**Cer 16:1;O2/22:0**

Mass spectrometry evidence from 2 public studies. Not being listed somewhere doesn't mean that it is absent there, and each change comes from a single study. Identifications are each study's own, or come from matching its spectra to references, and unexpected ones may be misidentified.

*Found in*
wing (Bombyx mori)	1 study
blood serum (Homo sapiens)	1 study

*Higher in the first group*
ApoD2 knockout vs wild type, in wings of Bombyx mori pupae at stage P3: 2.1× (n=4)